## Cholest-4-en-3-one

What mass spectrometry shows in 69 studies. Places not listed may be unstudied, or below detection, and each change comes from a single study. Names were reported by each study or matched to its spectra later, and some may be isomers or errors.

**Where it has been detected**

feces (Homo sapiens); 15 studies
blood plasma (Homo sapiens); 11 studies
blood serum (Mus musculus); 6 studies
blood serum (Homo sapiens); 4 studies
feces (Mus musculus); 4 studies
cecal contents (Mus musculus); 3 studies
liver (Mus musculus); 3 studies
breast milk (Homo sapiens); 2 studies
gastrocnemius muscle (Mus musculus); 2 studies
quadriceps muscle (Mus musculus); 2 studies
brain (Mus musculus); 2 studies
feces (Andrias davidianus); 1 study
milk (Bos taurus); 1 study
feces (Felis catus); 1 study
Ramos cells (Homo sapiens); 1 study
PC-3M cells (Homo sapiens); 1 study
skin (Homo sapiens); 1 study
patient-derived xenograft tumor (Homo sapiens with Mus musculus); 1 study
breast tumor (Homo sapiens); 1 study
meconium (Homo sapiens); 1 study
leukocytes (Homo sapiens); 1 study
MCF-7 cells (Homo sapiens); 1 study
MDA-MB-231 cells (Homo sapiens); 1 study
glioblastoma xenograft (Homo sapiens with Mus musculus); 1 study
pancreas (Homo sapiens); 1 study
Panc 10.05 cells (Homo sapiens); 1 study
colon contents (Mus musculus); 1 study
MSIE cells (Mus musculus); 1 study
lung (Mus musculus); 1 study
blood plasma (Mus musculus); 1 study
epididymal white adipose tissue (Mus musculus); 1 study
skeletal muscle (Mus musculus); 1 study
visceral white adipose tissue (Mus musculus); 1 study
prostate (Mus musculus); 1 study
placenta (Mus musculus); 1 study
fetal serum (Mus musculus); 1 study
cerebral cortex (Mus musculus); 1 study
embryonic fibroblasts (Mus musculus); 1 study
striatum (Mus musculus); 1 study
heart (Mus musculus); 1 study
cecal content (Rattus norvegicus); 1 study
blood serum (Rattus norvegicus); 1 study
feces (Rattus norvegicus); 1 study
blood serum (Sus scrofa); 1 study
heart (Sus scrofa); 1 study

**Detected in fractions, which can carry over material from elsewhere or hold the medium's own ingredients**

fecal microbiota, extracellular vesicles (microbial community); 1 study

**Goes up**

stroke ipsilateral vs sham, 1 day [brain tissue (cortex, hippocampus and thalamus) of male C57BL/6J mice]: 1.8-fold (n=6)
high-fat high-sucrose diet vs low-fat low-sucrose diet [liver of C57BL/6 mice]: 4.7-fold (n=8)

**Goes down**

transplant recipients without GvHD (day 90) vs healthy sibling donors [EDTA blood plasma of adults]: 3.5-fold (n=31)
transplant recipients at acute GvHD onset vs healthy sibling donors [EDTA blood plasma of adults]: 4.9-fold (n=12)
postnatal day 56 vs postnatal day 21, vehicle-treated [liver of C57BL/6 mice]: 9.8-fold (n=6)
chronic venous ulcer edge vs unwounded skin [skin biopsies from the lower leg of older human adults]: 2.6-fold (n=9)